== Metabolites identified in Thoroughbred racehorse plasma by negative-mode LC-MS ==

Heparinised plasma was drawn from the jugular vein of trained Thoroughbred flat racehorses, both at rest before feeding and 30 minutes after a routine training session. The sessions were either a high-intensity gallop or a moderate-intensity canter. Plasma extracts were analysed by reverse-phase liquid chromatography coupled to high-resolution mass spectrometry in negative ionisation mode. Compounds were named only when their mass and retention time matched authentic standards run on the same system.

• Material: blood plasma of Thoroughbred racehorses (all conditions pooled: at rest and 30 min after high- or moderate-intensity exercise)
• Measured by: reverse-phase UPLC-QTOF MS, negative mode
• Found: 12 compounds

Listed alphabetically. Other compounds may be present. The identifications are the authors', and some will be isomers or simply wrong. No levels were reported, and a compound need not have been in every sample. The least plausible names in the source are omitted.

• 2-Hydroxybutyric acid
• 4-Pyridoxic acid
• Allantoin
• Caproic acid
• Cortisol
• Hydroxyphenyllactic acid
• Linoleic acid
• Methionine
• Myristic acid
• Palmitoleic acid
• Taurine
• Xanthine

The list spans several kinds of compound: fatty acids (caproic, myristic, palmitoleic and linoleic acid), purine breakdown products (xanthine, allantoin), sulfur amino acid metabolites (methionine, taurine, 2-hydroxybutyric acid), the vitamin B6 catabolite 4-pyridoxic acid and the stress hormone cortisol. Samples taken at rest and after exercise are pooled here, so the list says nothing about which compounds respond to training.